**Plasma lipids in early-stage alcohol-induced osteonecrosis of the femoral head versus healthy controls (positive ion mode)**

Alcohol-induced osteonecrosis of the femoral head develops in long-term heavy drinkers when bone at the top of the femur loses its blood supply. Stages I/II are before the femoral head collapses. Fasting EDTA plasma from patients and from healthy people seen at routine hospital check-ups was profiled by C30 reverse-phase LC-MS in positive ion mode.

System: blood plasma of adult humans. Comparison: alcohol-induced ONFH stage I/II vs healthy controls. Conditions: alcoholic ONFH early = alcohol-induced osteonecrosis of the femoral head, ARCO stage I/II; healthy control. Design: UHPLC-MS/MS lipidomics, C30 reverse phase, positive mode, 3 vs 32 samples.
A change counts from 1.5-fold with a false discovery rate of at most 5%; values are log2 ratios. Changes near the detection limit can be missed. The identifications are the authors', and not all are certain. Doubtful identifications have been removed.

Of 116 compounds tested, 1 was higher and none lower in “alcoholic ONFH early” than in “healthy control”.

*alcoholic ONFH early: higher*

| name | log2 fold change | q |
| --- | --- | --- |
| HexCer 18:1;O2/24:0 | +2.0 | 0.006 |

The hexosylceramide d18:1/24:0, a glycosphingolipid, is higher in patients. With so few patients in this group, the estimate is imprecise.